Title: Carotene diol

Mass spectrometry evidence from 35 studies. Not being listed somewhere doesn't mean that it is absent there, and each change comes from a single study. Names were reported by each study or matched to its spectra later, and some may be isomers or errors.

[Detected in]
* blood plasma (Homo sapiens) [10 studies]
* blood serum (Homo sapiens) [6 studies]
* feces (Homo sapiens) [4 studies]
* breast milk (Homo sapiens) [2 studies]
* grain (Oryza sativa) [2 studies]
* leaf (Amaranthus caudatus) [1 study]
* seed (Amaranthus caudatus) [1 study]
* leaf (Amaranthus cruentus) [1 study]
* seed (Amaranthus cruentus) [1 study]
* leaf (Amaranthus hypochondriacus) [1 study]
* seed (Amaranthus hypochondriacus) [1 study]
* taproot (Beta vulgaris) [1 study]
* head (Drosophila melanogaster) [1 study]
* feces (Felis catus) [1 study]
* colostrum (Homo sapiens) [1 study]
* skin (Homo sapiens) [1 study]
* meconium (Homo sapiens) [1 study]
* pancreas (Homo sapiens) [1 study]
* seed (Medicago truncatula) [1 study]
* feces (Mus musculus) [1 study]
* cultured cells (Prochlorococcus marinus) [1 study]
* cecal content (Rattus norvegicus) [1 study]
* cultured cells (Synechococcus sp.) [1 study]
* leaf (Vitis vinifera) [1 study]

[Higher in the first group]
* mature unmilled grains of Asian rice (Oryza sativa) varieties | black rice varieties vs brown rice varieties | 13x (n=4)
* mature unmilled grains of Asian rice (Oryza sativa) varieties | black rice varieties vs red rice varieties | 4.7x (n=24)
* dehusked grain of Hassawi red rice (Oryza sativa) | hd4 mutant vs wild type | 10x (n=3)
* dehusked grain of Hassawi red rice (Oryza sativa) | multiplex Hd2/Hd4/Hd5/GS3/GN1a/Sd1 mutant vs wild type | 9.7x (n=3)
* taproots of greenhouse-grown sugarbeet (Beta vulgaris) plants | 120 d storage at 5 °C vs at harvest | 1.9x (n=6)

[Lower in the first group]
* fasting blood plasma of adults in an inpatient feeding trial | ultra-processed diet vs unprocessed diet (2 weeks each, crossover) | 1.6x (n=20)
* human EDTA blood plasma from adults in HLA-identical sibling stem cell transplant pairs | acute GVHD onset vs no GVHD (day 90), allogeneic stem cell transplant recipients | 2.5x (n=26)
* human EDTA blood plasma from adults in HLA-identical sibling stem cell transplant pairs | transplant recipients without GVHD (day 90) vs healthy sibling donors | 1.9x (n=30)
* human EDTA blood plasma from adults in HLA-identical sibling stem cell transplant pairs | transplant recipients at acute GVHD onset vs healthy sibling donors | 5.1x (n=26)
* feces of pet cats | alimentary small cell lymphoma vs healthy | 4.3x (n=11)